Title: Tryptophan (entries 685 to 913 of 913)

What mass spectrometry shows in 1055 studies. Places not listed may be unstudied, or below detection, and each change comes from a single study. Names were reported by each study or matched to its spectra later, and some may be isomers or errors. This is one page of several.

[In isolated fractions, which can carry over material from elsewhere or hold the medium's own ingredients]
cultured cells, culture medium (Staphylococcus aureus): 1 study
cultured cells, culture medium (Staphylococcus epidermidis): 1 study
cultured cells, culture medium (Staphylococcus saprophyticus): 1 study
cultured cells, culture medium (Streptomyces sp. HU2014): 1 study
cultured cells, culture medium (Synechococcus elongatus): 1 study
cultured cells, culture medium (Trypanosoma congolense): 1 study
culture medium (Trypanosoma congolense): 1 study
cultured cells, culture medium (Weissella confusa): 1 study
cultured cells, culture medium (microbial community): 1 study
synthetic bacterial community culture, culture medium (microbial community): 1 study
gut microbiome culture, culture medium (microbial community): 1 study
seawater, dissolved fraction (microbial community): 1 study
seawater, dissolved metabolites (microbial community): 1 study
biological soil crust, soil water (microbial community): 1 study
anaerobic digester, supernatant (microbial community): 1 study

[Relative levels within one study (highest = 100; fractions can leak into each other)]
Capsicum annuum: placenta 100, seed 27, pericarp 12, fruit stalk 4, down to calyx 1
Vitex negundo: stem 100, flower 29, leaf 27
Homo sapiens: blood plasma 100, blood 66, red blood cells 48

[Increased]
anthers of Triticum aestivum plants at flowering; Fusarium graminearum co-culture 24 h vs 0 h: 4.3× (n=3)
mouse B16 melanoma cells; DFMO vs untreated: 1.9× (n=7)
ripe berries of blackcurrant (Ribes nigrum cv. Narve Viking); 24 °C vs 18 °C, both under natural long day: 2.1× (n=4)
blood plasma of mice; lysine-restricted vs normal-lysine diet, both high-fat: 1.5× (n=7)
EDTA blood plasma of adults; transplant recipients without GvHD (day 90) vs healthy sibling donors: 1.7× (n=31)
blood plasma of overweight women with prediabetes; 50 g whey protein vs water drink, 60 min after drinking: 2.6× (n=24)
blood plasma of overweight women with prediabetes; 12.5 g whey protein vs water drink, 60 min after drinking: 2× (n=24)
blood plasma of overweight women with prediabetes; 50 g whey protein vs water drink, 120 min after drinking: 3.3× (n=23)
blood plasma of overweight women with prediabetes; 60 min after 50 g whey protein vs fasted baseline: 2.5× (n=24)
blood serum of male C57BL/6 mice; A. muciniphila and L. johnsonii extracellular vesicles vs none, both with ochratoxin A: 1.7× (n=6)
blood serum of mice; control purified diet vs chow, at baseline (0 h): 2.5× (n=5)
serum of C57BL/6 mice; cholecystectomy vs sham operation, 6 weeks after surgery: 3.7× (n=6)
blood serum of Sprague Dawley rats; high-dose shengxian decoction vs untreated, both with doxorubicin-induced heart failure: 2.1× (n=8)
serum of male Sprague-Dawley rats; high humidity (28 days) vs standard humidity: 1.7× (n=6)
myotubes differentiated in culture from mouse C2C12 myoblasts; 200 µM resveratrol (4 h) vs untreated: 1.7× (n=3)
cecal contents of male C57BL/6J mice; high-fat diet vs normal chow, both under normal light/dark cycle: 4.6× (n=6)
colorectal tumours of AOM/DSS-treated female C57BL/6J mice; Faecalibacterium prausnitzii plus Peptostreptococcus stomatis vs no bacterial intervention: 1.7× (n=3)
Chlamydomonas reinhardtii cells; 14-day nutrient starvation vs 24 h growth, wild type: 4.2× (n=5)
Chlamydomonas reinhardtii cells; vip1-1 mutant vs wild type, both after 24 h growth: 2.4× (n=5)
cells of the diatom Skeletonema costatum RCC75 from batch cultures; salinity 60 PSU vs 35 PSU (27 h osmotic stress vs control): 4.1× (n=4)
colonies of Bacillus siamensis BT-9-1 grown on YM agar; saline-alkali stress (pH 8.5, 0.5% NaCl) vs normal medium: 5.4× (n=3)
cultured cells of the green microalga Raphidocelis subcapitata; sertraline 784 µg/L (24 h) vs DMSO solvent control: 1.6× (n=5)
cultured cells of the green microalga Raphidocelis subcapitata; sertraline 1960 µg/L (24 h) vs DMSO solvent control: 2.2× (n=5)
cultured cells of the green microalga Raphidocelis subcapitata; sertraline 4900 µg/L (24 h) vs DMSO solvent control: 2.5× (n=4)
Candida glabrata cells cultured in DMEM for 3 h; 1 mM L-asparagine vs unsupplemented, both ASN2 deletion: 1.8× (n=6)
cultured cells of the coccolithophore Gephyrocapsa oceanica RCC1303; nitrogen stress vs nutrient replete: 5.4× (n=3)
cultured cells of the raphidophyte Heterosigma akashiwo CCMP2393; nitrogen stress vs nutrient replete: 4.1× (n=3)
cells of Streptococcus pyogenes strain HKU419 (M1T1); pooled human serum vs RPMI 1640 medium: 11× (n=6)
cells of Streptococcus pyogenes strain 5448 (M1T1); pooled human serum vs RPMI 1640 medium: 3.4× (n=6)
cells of Streptococcus pyogenes strain SP444 (M4); pooled human serum vs RPMI 1640 medium: 5.6× (n=6)
cells of Streptococcus pyogenes strain PS006 (M28); pooled human serum vs RPMI 1640 medium: 11× (n=6)
cells of Streptococcus pyogenes strain PS003 (M77); pooled human serum vs RPMI 1640 medium: 6.8× (n=6)
cells of Thalassiosira pseudonana CCMP 1335 cultures; 60 PSU vs 35 PSU salinity (24 h): 3.8× (n=5)
Escherichia coli K-12 cells grown in shake flasks; stationary phase (1 d) vs exponential phase, on glucose: 2.7× (n=3)
Staphylococcus aureus RN4220 cells grown 5 h in basic medium; micrococcin P1 plasmid pD4-19 vs plasmid-free: 2.3× (n=3)
cells from axenic Prochlorococcus cultures; MIT9313 (LLIV) vs MIT9301 (HLII), both at 10 µmol photons/m2/s: 3.8× (n=3)
cells from axenic Prochlorococcus cultures; MIT0801 (LLI) vs MIT9301 (HLII), both at 10 µmol photons/m2/s: 6.8× (n=3)
cultures of the diatom Thalassiosira pseudonana CCMP1335; cobalamin limitation vs cobalamin replete, both under low light: 2.6× (n=3)
cultures of the diatom Thalassiosira pseudonana CCMP1335; cobalamin limitation vs cobalamin replete, both under saturating light: 2.3× (n=3)
Mesotaenium endlicherianum SAG 12.97 cells grown on solid medium; UV-B for 0.5 h vs control light at 0.5 h: 2.7× (n=3)
Mesotaenium endlicherianum SAG 12.97 cells grown on solid medium; UV-B for 1 h vs control light at 1 h: 3.8× (n=3)
Mesotaenium endlicherianum SAG 12.97 cells grown on solid medium; UV-B for 2 h vs control light at 2 h: 3.7× (n=3)
Mesotaenium endlicherianum SAG 12.97 cells grown on solid medium; UV-B for 3 h vs control light at 3 h: 2× (n=3); this study has 3 more such comparisons
definitive endoderm cells differentiated from human pluripotent stem cells vs human pluripotent stem cells; definitive endoderm vs pluripotent stem cells, wild type: 4× (n=8)
feces of male C57BL/6J mice; cefaclor exposure vs no antibiotic: 1.6× (n=10)
feces of adult C57BL/6J mice; DSS-induced colitis vs untreated control: 8× (n=8)
feces of mice; high-fat diet vs no treatment: 3.2× (n=6)
feces of gnotobiotic C57BL/6J mice; bacteria plus yeast colonization vs germ-free, at 9 weeks: 1.5× (n=4)
feces of gnotobiotic C57BL/6J mice; bacteria plus yeasts vs yeasts alone, at 4 weeks: 1.8× (n=3)
feces of male Sprague-Dawley rats; ANIT-induced cholestasis vs vehicle control: 2.4× (n=6)
faeces of 8-week-old male C57BL/6 mice; antibiotic cocktail (3 days) vs untreated: 3.3× (n=38)
human feces; infants vs their mothers: 2× (n=57)
human feces; inflammatory bowel disease vs healthy controls: 4.5× (n=43)
feces of female C57BL/6J mice; antibiotic treatment vs untreated: 2× (n=8)
Huang Suan fermented vegetable made from young rapeseed pods and Allium chrysanthum; fermentation day 5 vs day 0: 1.5× (n=3)
groats of field-grown oat (Avena sativa) cultivars Balado, Gerald, Mascani and Tardis; 250 vs 0 kg N/ha applied nitrogen, ADAS Rosemaund 2014: 3.4× (n=7)
groats of field-grown oat (Avena sativa) cultivars Balado, Gerald, Mascani and Tardis; 280 vs 0 kg N/ha applied nitrogen, ADAS Rosemaund 2015: 2.2× (n=11)
groats of field-grown oat (Avena sativa) cultivars Balado, Gerald, Mascani and Tardis; 200 vs 0 kg N/ha applied nitrogen, Lydbury North 2014: 5.2× (n=12)
dehusked grain of Hassawi red rice (Oryza sativa); hd4 mutant vs wild type: 1.6× (n=3)
dehusked grain of Hassawi red rice (Oryza sativa); multiplex Hd2/Hd4/Hd5/GS3/GN1a/Sd1 mutant vs wild type: 5× (n=3)
human Hep-G2 hepatoblastoma cells; phenanthrene-9,10-dione (2 h) vs DMSO vehicle: 2× (n=4)
human Hep-G2 hepatoblastoma cells; antimycin A (2 h) vs DMSO vehicle: 2.4× (n=4)
rat INS-1 pancreatic beta-cells; 10 mM tryptophan (24 h) vs normal medium: 450× (n=6)
human IOBA-NHC conjunctival epithelial cells; hyperosmotic 480 mOsm vs 280 mOsm control (24 h): 1.5× (n=5)
whey of UHT cow milk fermented with kefir grains at 25 °C; 12 h kefir fermentation vs unfermented milk (0 h): 1.7× (n=4)
human KGN granulosa-like cells; DHT treatment vs control: 1.9× (n=6)
human KGN granulosa-like cells; SLC1A5 overexpression vs control: 1.7× (n=6)
leaves of Zea mays B73 seedlings; PEG-6000 osmotic stress (48 h) vs before treatment: 5.1× (n=3)
leaves of Zea mays B73 seedlings; PEG-6000 osmotic stress (96 h) vs before treatment: 6.9× (n=3)
leaves of 2-month-old greenhouse-grown Amaranthus cruentus plants; cultivar Hopi Red Dye vs Golden Giant: 1.7× (n=3)
third leaves of Triticum aestivum cv. Alixan plants; Zymoseptoria tritici inoculated vs mock-inoculated, 3 days after inoculation: 1.8× (n=9)
third leaves of Triticum aestivum cv. Alixan plants; Zymoseptoria tritici inoculated vs mock-inoculated, 13 days after inoculation: 2× (n=9)
leaves of 5-week-old Arabidopsis thaliana plants (Col-0 background); P. syringae DC3000 vs mock (72 h), wild type Col-0: 9.3× (n=4)
leaves of 5-week-old Arabidopsis thaliana plants (Col-0 background); P. syringae DC3000 vs mock (72 h), med16 mutant: 9.2× (n=4)
leaves of 5-week-old Arabidopsis thaliana plants (Col-0 background); P. syringae DC3000 vs mock (24 h), med18 mutant: 1.8× (n=4)
leaves of 5-week-old Arabidopsis thaliana plants (Col-0 background); P. syringae DC3000 vs mock (72 h), med18 mutant: 10× (n=4); this study has 8 more such comparisons
liver of mouse embryos in late gestation; embryonic day 19.5 vs 15.5: 1.5× (n=6)
liver of male C57BL/6J mice; Malus hupehensis leaf extract (1.68 g/kg, 10 days) vs saline, both with carbon tetrachloride-induced liver injury: 1.6× (n=7)
liver of 90-week-old Rhode Island Red hens; mild to moderate hepatic steatosis vs healthy liver: 2.4× (n=7)
resected lung tissue from patients with early-stage lung adenocarcinoma; early-stage lung adenocarcinoma tumour vs paired normal adjacent tissue: 2.3× (n=65)
3D organoids grown from primary mammary epithelial cells of TetO-cMYC/TetO-Neu/MMTV-rtTA mice; tumor (oncogenes induced) vs normal (never induced): 2.1× (n=13)
lyophilized dairy products made from cow's milk; yogurt (fermented) vs non-fermented milk: 2.2× (n=5)
needles of mature Cryptomeria fortunei trees; winter vs summer: 7.5× (n=3)
kernels of Chinese chestnut (Castanea mollissima) nuts stored at 2 °C; 6 months vs 0 months of storage at 2 °C, cultivar Yanlong: 4.1× (n=3)
kernels of Chinese chestnut (Castanea mollissima) nuts stored at 2 °C; 6 months vs 0 months of storage at 2 °C, cultivar Yanshanzaofeng: 4× (n=3)
human OVCAR-8 ovarian carcinoma cells; MMD knockout vs non-targeting control: 1.5× (n=3)
procyclic-form Trypanosoma brucei 29.13 cells carrying tetracycline-inducible RBP6 overexpression, grown in glucose-free SDM-80; RBP6 induction (day 2) vs uninduced: 4.9× (n=4)
procyclic-form Trypanosoma brucei 29.13 cells carrying tetracycline-inducible RBP6 overexpression, grown in glucose-free SDM-80; RBP6 induction (day 4) vs uninduced: 7.2× (n=4)
procyclic-form Trypanosoma brucei 29.13 cells carrying tetracycline-inducible RBP6 overexpression, grown in glucose-free SDM-80; RBP6 induction (day 6) vs uninduced: 3.5× (n=4)
procyclic-form Trypanosoma brucei 29.13 cells carrying tetracycline-inducible RBP6 overexpression, grown in glucose-free SDM-80; RBP6 induction (day 8) vs uninduced: 4.5× (n=3)
cultured Leishmania mexicana M379 promastigotes; amphotericin B-resistant line A vs parental wild type: 2.7× (n=4)
roots of Cucurbita pepo cv. Xinhu 105 seedlings; 200 mM NaCl vs water (1 day): 1.5× (n=3)
roots of hydroponically grown peanut (Arachis hypogaea cv. Luhua 14) seedlings; NaCl stress (4 days) vs no salt: 2.4× (n=6)
roots of Peucedanum praeruptorum plants; flowering vs vegetative stage (root): 4.1× (n=3)
roots of potted hybrid aspen (Populus tremula × P. tremuloides) plants; prolonged 150 mM NaCl vs water, lhy-10 RNAi line: 3.9× (n=4)
roots of potted hybrid aspen (Populus tremula × P. tremuloides) plants; prolonged 150 mM NaCl vs water, prr7-5 RNAi line: 5.3× (n=4)
developing grains of field-grown Oryza sativa; 42 vs 28 days after flowering, cultivar Nongken 58: 2.1× (n=4)
non-dormant imbibed seeds of Arabidopsis thaliana; 27 h vs 15 h imbibition, Col seeds: 9.2× (n=3)
non-dormant imbibed seeds of Arabidopsis thaliana; 27 h vs 15 h imbibition, Cvi seeds: 2.7× (n=3)
whole 11-day-old Arabidopsis thaliana Col-0 seedlings grown on agar plates; heat 45 °C for 5 h vs unstressed control: 30× (n=3)
whole 11-day-old Arabidopsis thaliana Col-0 seedlings grown on agar plates; primed heat (38 °C then 45 °C) vs unstressed control: 26× (n=3)
whole 11-day-old Arabidopsis thaliana Col-0 seedlings grown on agar plates; water deficit (2 h air desiccation) vs unstressed control: 2.8× (n=3)
whole 11-day-old Arabidopsis thaliana Col-0 seedlings grown on agar plates; 2-day recovery after heat vs unstressed control: 12× (n=3)
seminal plasma of men; gonadotropin-treated idiopathic hypogonadotropic hypogonadism vs healthy: 3.5× (n=13)
porcine Sertoli cells in culture; cycloleucine (40 mM, 36 h) vs untreated: 2.1× (n=4)
shoots of 4-week-old soil-grown Arabidopsis thaliana plants; 6 days of water withholding vs well watered, wild type: 1.7× (n=5)
shoots of 4-week-old soil-grown Arabidopsis thaliana plants; 6 days of water withholding vs well watered, BRL3 overexpressor: 4× (n=5)
shoots of 4-week-old soil-grown Arabidopsis thaliana plants; 6 days of water withholding vs well watered, bri1 bak1 brl1 brl3 quadruple mutant: 1.6× (n=5)
shoots of hydroponically grown peanut (Arachis hypogaea cv. Luhua 14) seedlings; salt stress then 3-day recovery vs no salt: 3.4× (n=6)
skin of female Yulin black duck embryos; embryonic day 21 vs embryonic day 15: 1.8× (n=6)
treated spikelets with rachis from flowering ears of Triticum aestivum; deoxynivalenol vs water mock at 48 h, cultivar Remus: 2.2× (n=5)
treated spikelets with rachis from flowering ears of Triticum aestivum; deoxynivalenol vs water mock at 96 h, cultivar Remus: 1.9× (n=5)
treated spikelets with rachis from flowering ears of Triticum aestivum; deoxynivalenol vs water mock at 12 h, parent line CM: 1.7× (n=5)
treated spikelets with rachis from flowering ears of Triticum aestivum; deoxynivalenol vs water mock at 48 h, parent line CM: 1.8× (n=5); this study has 8 more such comparisons
tempe made from Glycine max soybeans fermented with a Rhizopus starter; sonication 30 min at 20 °C vs no sonication: 1.9× (n=3)
tubers of greenhouse-grown diploid potato lines; late-maturing CE3027 vs early-maturing CE3130, both not grafted: quantified only in CE3027 intact (n=5)
tubers of greenhouse-grown diploid potato lines; CE3027 scion vs CE3130 scion, both on CE3130 rootstock: 2.3× (n=5)
experimental Cabernet Sauvignon red wines from Chilean vineyards; super-premium vs standard quality wines: 2.2× (n=7)

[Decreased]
serum-free medium conditioned for 24 h on white adipocytes differentiated in culture from adipose stromal vascular cells of C57BL/6J mice; forskolin (1 µM, days 5–6 of differentiation) vs untreated: 1.8× (n=3)
ripe berries of blackcurrant (Ribes nigrum cv. Narve Viking); 12 °C vs 18 °C, both under natural long day: 2.9× (n=4)
blood plasma of adult female C57BL/6 mice; adenine-induced chronic kidney disease (0.2% adenine diet, 6 weeks) vs normal diet: 4.5× (n=6)
blood plasma of multiparous Holstein dairy cows; day of calving vs 21 days prepartum: 3.3× (n=22)
blood serum of male C57BL/6 mice; ochratoxin A vs vehicle: 2.4× (n=6)
blood serum of mice; ketogenic diet vs control purified diet, at baseline (0 h): 2.2× (n=5)
blood serum of BALB/c mice; co-housed with pet store mice (4 weeks) vs specific pathogen-free, BALB/c: 1.6× (n=6)
blood serum of adults; anemia of chronic renal failure vs healthy controls: 1.5× (n=20)
human serum; chronic kidney disease vs healthy: 1.9× (n=9)
blood serum of dairy goats; heat stress vs normal control: 1.5× (n=6)
blood serum of Sprague Dawley rats; doxorubicin-induced heart failure vs healthy control: 2.7× (n=8)
serum of adult COVID-19 patients without major comorbidities; critical vs asymptomatic COVID-19: 1.7× (n=5)
serum of adult COVID-19 patients without major comorbidities; fatal vs asymptomatic COVID-19: 1.8× (n=16)
blood serum of adults; end-stage renal disease vs healthy: 2.4× (n=68)
blood serum of 87-week-old female C57BL/6J mice; calorie restriction (fasted overnight) vs ad libitum feeding (not fasted): 1.6× (n=8)
Chlamydomonas reinhardtii cells; 14-day nutrient starvation vs 24 h growth, vip1-1 mutant: 1.9× (n=5)
Chlamydomonas reinhardtii cells; vip1-1 mutant vs wild type, both after 14-day nutrient starvation: 3.2× (n=5)
Auxenochlorella pyrenoidosa cells from 60-day co-cultures with lake-water bacteria; low florfenicol vs none, both with PLA microplastics: 1.8× (n=3)
culture supernatant of 1/10 LB medium supplemented with Gordonia sp. HAEJ-1 cell-lysate supernatant; Leucobacter sp. HA-1 grown vs uninoculated, in medium with Gordonia sp. HAEJ-1 lysate: 3.8× (n=3)
Candida glabrata cells cultured in DMEM for 3 h; ASN2 deletion vs wild type: 2.7× (n=6)
Candida albicans cells grown in YPD batch culture; atg1Δ vs ATG1-complemented, 48 h after inoculation: 4.6× (n=3)
Escherichia coli K-12 cells grown in shake flasks; galactose vs glucose as carbon source: 2.3× (n=3)
Escherichia coli K-12 cells grown in shake flasks; glucosamine vs glucose as carbon source: 2.1× (n=3)
Streptococcus suis ATCC 700794 cells grown in Todd-Hewitt broth to exponential phase; tylosin-selected macrolide-resistant strain vs sensitive parent strain: 2.6× (n=6)
Staphylococcus aureus RN4220 cells grown 5 h in basic medium; adapted citZ mutant vs initial transformant, both carrying pD4-19: 2.3× (n=3)
wild-type Schizosaccharomyces pombe 972 h- cells grown in EMM2 medium; 30 min nitrogen starvation vs before starvation: 2.3× (n=3)
wild-type Schizosaccharomyces pombe 972 h- cells grown in EMM2 medium; 60 min nitrogen starvation vs before starvation: 1.9× (n=3)
Mycolicibacterium smegmatis mc2 155 cells grown to mid-log phase in 7H9 medium; patA deletion vs wild type: 1.9× (n=6)
Salmonella enterica serovar Typhimurium CICC21484 cells grown in LB to exponential phase; sarafloxacin-resistant vs susceptible strain evolved from the same parent: 1.5× (n=6)
DMEM/F12 culture medium; E. coli-conditioned vs fresh DMEM/F12 medium: 26× (n=5)
embryos laid by blood-fed Anopheles gambiae females; 22-24 h vs 4-6 h after laying, dsGFP control embryos: 2.2× (n=3)
feces of female C57BL/6J mice; oral live C. muridarum vs SPG control, day 7: 3.2× (n=6)
feces of female C57BL/6J mice; live vs heat-inactivated oral C. muridarum, day 7: 4.9× (n=6)
feces of Collaborative Cross mice; 8 weeks after transfer to LBNL (LBNL chow) vs at UNC (UNC chow): 4.3× (n=48)
colonic and rectal feces of neonatal Wistar rats; hypoxic-ischemic brain damage vs sham surgery, both given saline: 1.7× (n=6)
mung bean sour liquid, a traditionally fermented food; 12 h vs 1 h of fermentation: 3.7× (n=6)
mung bean sour liquid, a traditionally fermented food; 24 h vs 1 h of fermentation: 4.9× (n=6)
Huang Suan fermented vegetable made from young rapeseed pods and Allium chrysanthum; fermentation day 10 vs day 0: 4.8× (n=3)
Huang Suan fermented vegetable made from young rapeseed pods and Allium chrysanthum; fermentation day 15 vs day 0: 2.7× (n=3)
Huang Suan fermented vegetable made from young rapeseed pods and Allium chrysanthum; fermentation day 20 vs day 0: 8.1× (n=3)
culture medium of human HepG2 cells; 72 h vs 0 h of medium conditioning by cells: 3.6× (n=3, technical repeats)
human HepG2 hepatocellular carcinoma cells; 2.5 mM metformin vs untreated (48 h), both in 5 mM glucose: 2.9× (n=6)
mature loquat (Eriobotrya japonica) honey made by honey bees vs floral nectar of loquat (Eriobotrya japonica); loquat honey vs loquat nectar: 3.9× (n=3)
porcine immature Sertoli cells; chloroquine (20 µM, 36 h) vs untreated: 2× (n=4)
rat INS-1 pancreatic beta-cells; arginine-free medium (24 h) vs normal medium: 4× (n=6)
surgically resected human kidney tissue from clear cell renal cell carcinoma patients; ccRCC tumour vs adjacent normal kidney: 2× (n=11)
whole larvae of the parasitic nematode Anisakis simplex; L4 larvae (from dolphin) vs L3 larvae (from hake): 2× (n=4)
leaves of Zea mays B73 seedlings; 48 h re-watering vs 96 h PEG-6000 osmotic stress: 4.4× (n=3)
leaves of Nicotiana benthamiana plants; 35S::sp-GhJAZ24 transgenic vs wild type: 4× (n=6)
leaves of forced Belgian endive (Cichorium intybus) chicons; forcing at 21 °C vs 11 °C, both 3 weeks, variety Symphonie: 1.5× (n=10)
leaves of forced Belgian endive (Cichorium intybus) chicons; forcing for 4 weeks vs 2 weeks, both at 16 °C, variety Symphonie: 2.6× (n=9)
leaves of forced Belgian endive (Cichorium intybus) chicons; forcing at 21 °C vs 11 °C, both 3 weeks, variety Takine: 2.2× (n=9)
leaves of forced Belgian endive (Cichorium intybus) chicons; forcing for 4 weeks vs 2 weeks, both at 16 °C, variety Takine: 1.6× (n=10); this study has 3 more such comparisons
third leaves of Triticum aestivum cv. Alixan plants; rhamnolipid Rh-Est-C12 vs mock spray, both inoculated with Z. tritici, 5 days after treatment: 4.1× (n=9)
leaves of Peucedanum praeruptorum plants; flowering vs vegetative stage (leaf): 8.9× (n=3)
fresh-cut leaf midribs of iceberg lettuce (Lactuca sativa); 5 days of storage at 7 °C vs just after cutting, fast-browning cultivar: 3.2× (n=5)
lenses of wild-type C57BL/6J mice; postnatal day 3 vs embryonic day 18: 1.7× (n=4)
ovaries of Solanum lycopersicum cv. Micro-Tom plants; pollinated vs unpollinated, 2 days after anthesis, wild type: 2.3× (n=6)
ovaries of Solanum lycopersicum cv. Micro-Tom plants; pollinated vs unpollinated, 4 days after anthesis, wild type: 5.1× (n=6)
ovaries of Solanum lycopersicum cv. Micro-Tom plants; procera mutant vs wild type, unpollinated, 2 days after anthesis: 2× (n=6)
ovaries of Solanum lycopersicum cv. Micro-Tom plants; procera mutant vs wild type, unpollinated, 4 days after anthesis: 3.4× (n=6)
cultured Leishmania mexicana M379 promastigotes; amphotericin B-resistant line B vs parental wild type: 1.8× (n=4)
root graft interface of Prunus mume 'Longyan' grafted plants; Prunus mume rootstock vs Prunus persica rootstock: 2.3× (n=6)
roots of Nicotiana tabacum plants grown in rhizoboxes; chemical plus bio-organic fertilizer vs chemical fertilizer alone: 3.2× (n=3)
roots of Nicotiana tabacum plants grown in rhizoboxes; chemical plus organic fertilizer vs chemical fertilizer alone: 2.8× (n=3)
roots of Glycine max plants at 85 days; high-protein low-oil substitution line vs Suinong14: 1.8× (n=6)
rumen fluid of male Hu lambs; L. salivarius KS1018 1.5 × 10^9 CFU/day (56 days) vs no probiotic: 1.5× (n=7)
developing grains of field-grown Oryza sativa; 10 vs 7 days after flowering, cultivar 9311: 1.8× (n=4)
developing grains of field-grown Oryza sativa; 10 vs 7 days after flowering, cultivar Qingfengai: 1.9× (n=4)
skin of female Yulin black duck embryos; embryonic day 27 vs embryonic day 21: 2.6× (n=6)
skin biopsies from the lower leg of older human adults; acute wound edge day 1 vs unwounded skin: 1.7× (n=13)
skin biopsies from the lower leg of older human adults; acute wound edge day 7 vs unwounded skin: 2× (n=13)
skin biopsies from the lower leg of older human adults; chronic venous ulcer edge vs unwounded skin: 2.2× (n=9)
Changsha stinky tofu fermentation brine; 15 days vs 0 days of fermentation: 6.3× (n=6)
Changsha stinky tofu fermentation brine; 30 days vs 0 days of fermentation: 9.5× (n=6)
Changsha stinky tofu fermentation brine; 45 days vs 0 days of fermentation: 12× (n=6)
Changsha stinky tofu fermentation brine; 60 days vs 0 days of fermentation: 11× (n=6)
tempe made from Glycine max soybeans fermented with a Rhizopus starter; sonication 15 min at 20 °C vs no sonication: 1.6× (n=3)

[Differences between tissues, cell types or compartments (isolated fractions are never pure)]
Capsicum annuum; calyx vs pericarp: 16× lower (n=3)
Vitex negundo; flower vs stem: 2.9× lower (n=3)
Capsicum annuum; stipe vs calyx: 4.6× higher (n=3)
Populus deltoides; phloem vs leaf, untreated trees: 13× higher (n=3)
Capsicum annuum; placenta vs pericarp: 7.4× higher (n=3)
Homo sapiens; red blood cells vs plasma, after 10 h fasting: 1.7× lower (n=4)
Homo sapiens; red blood cells vs plasma: 2.4× lower (n=3)
Homo sapiens; red blood cell fraction vs plasma: 2.1× lower (n=4)
particulate matter (>0.7 µm) collected on GF/F filters from western Atlantic Ocean seawater; below 1000 m vs upper 150 m: 7.5× lower (n=9)
particulate matter (0.2–0.7 µm) collected on 0.2 µm Omnipore filters after GF/F filtration of western Atlantic Ocean seawater; below 1000 m vs upper 150 m: 1.7× lower (n=15)
particulate matter (>0.7 µm) collected on GF/F filters from western Atlantic Ocean seawater; 175–930 m vs upper 150 m: 6.8× lower (n=19)
particulate matter (0.2–0.7 µm) collected on 0.2 µm Omnipore filters after GF/F filtration of western Atlantic Ocean seawater; 175–930 m vs upper 150 m: 2.9× lower (n=18)
Capsicum annuum; seed vs pericarp: 2.2× higher (n=3)
Vitex negundo; stem vs leaf: 3.3× higher (n=3)
Peucedanum praeruptorum; stem vs leaf, vegetative stage: 7.4× higher (n=3)